## Positive-mode metabolites detected in heterotrophically grown Chromochloris zofingiensis cells

Chromochloris zofingiensis is a green microalga grown here in the dark on an organic carbon source, where it accumulates the carotenoid astaxanthin. Cultures with or without the plant hormone gibberellic acid (GA3) were sampled at several days of growth. The cells were freeze-dried and extracted in aqueous methanol, and the extracts were analysed by targeted mass spectrometry in positive ion mode.

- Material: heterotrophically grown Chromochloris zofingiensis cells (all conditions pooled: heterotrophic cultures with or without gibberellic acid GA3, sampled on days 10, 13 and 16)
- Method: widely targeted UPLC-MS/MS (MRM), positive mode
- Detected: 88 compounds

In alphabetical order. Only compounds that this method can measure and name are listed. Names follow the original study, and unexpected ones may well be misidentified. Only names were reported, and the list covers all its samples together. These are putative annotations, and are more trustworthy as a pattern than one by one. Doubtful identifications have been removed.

- 5'-Methylthioadenosine
- Adenine
- Adenosine (tentative)
- Ala-His
- Ala-Phe
- Ala-Pro
- AMP
- Arg-Gly
- Arginine
- Asn-Arg
- Asn-Ile
- Asn-Leu
- Asp-Phe
- Asparagine
- Biotin
- Citrulline
- CMP
- Cys-Gly
- Cytidine
- Cytosine
- dAMP
- Deoxyadenosine (tentative)
- Deoxycytidine
- Deoxyguanosine
- GABA
- Gln-Gly
- Gln-Ile
- Gln-Trp
- Glu-Arg
- Glu-Glu
- Glu-Phe
- Glutamic acid
- Glutamine
- Gly-Ile (tentative)
- Gly-Leu (tentative)
- Gly-Phe
- Gly-Pro
- Gly-Trp
- Gly-Tyr (tentative)
- Glycerophosphocholine
- GMP
- Guanine
- Guanosine
- His-Tyr
- Histidine
- Homoserine (tentative)
- Ile-Asp
- Ile-His
- Ile-Phe
- Ile-Trp
- IMP
- Inosine
- Isoleucine (tentative)
- Leucine (tentative)
- LPC 16:0
- LPC 16:1 (tentative)
- LPC 18:0
- LPC 18:1
- LPC 18:2
- LPC 18:3
- LPE 16:0
- LPE 18:0
- LPE 18:1 (tentative)
- LPE 18:2
- LPE 18:3
- Lysine
- Methionine
- Methionine sulfoxide
- MG 16:0 (tentative)
- MG 18:1
- MG 18:2 (tentative)
- MG 18:3 (tentative)
- N-Acetylglucosamine
- Nicotinamide
- NMN
- O-Acetylserine
- Ornithine
- Phenylalanine
- Proline (tentative)
- Pyroglutamic acid
- Riboflavin
- S-Adenosylhomocysteine
- S-Adenosylmethionine
- Serine
- Threonine (tentative)
- Thymidine
- Tyrosine (tentative)
- Valine

The compounds detected are mainly amino acids, many dipeptides, nucleobases and nucleosides, and lysophospholipids carrying 16- and 18-carbon chains. Intermediates of arginine metabolism, including ornithine and citrulline, are also present.